Title: Lipids in human SU-DHL-6 lymphoma cells given imidazole ketone erastin with or without ferrostatin-1

Imidazole ketone erastin (IKE) blocks cystine import through system xc-. The resulting glutathione loss leads to lipid peroxidation and ferroptotic cell death. Ferrostatin-1 is a radical-trapping antioxidant that stops lipid peroxidation and so prevents ferroptosis. Human SU-DHL-6 diffuse large B cell lymphoma cells were treated for 24 h with 500 nM IKE with or without 10 µM ferrostatin-1, and their lipids were profiled by LC-MS in negative ion mode.

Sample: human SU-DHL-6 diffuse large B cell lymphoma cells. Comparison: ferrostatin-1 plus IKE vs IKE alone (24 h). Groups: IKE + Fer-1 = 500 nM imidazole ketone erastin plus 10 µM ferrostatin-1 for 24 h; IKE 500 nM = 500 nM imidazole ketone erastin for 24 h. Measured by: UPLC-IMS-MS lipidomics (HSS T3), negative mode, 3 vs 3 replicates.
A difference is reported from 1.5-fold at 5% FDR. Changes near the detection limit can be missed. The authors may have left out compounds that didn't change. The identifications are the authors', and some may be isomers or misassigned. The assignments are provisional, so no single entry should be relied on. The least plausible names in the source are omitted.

Of 12 compounds tested, 1 was higher and none lower in “IKE + Fer-1” than in “IKE 500 nM”.

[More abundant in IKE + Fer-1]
* LPC 16:0; 1.9x, 3/3 agree, q=0.01

Lysophosphatidylcholine 16:0 was higher with ferrostatin-1 added to IKE, close to the level in vehicle-treated cells. The panel covered only a small number of annotated lipids.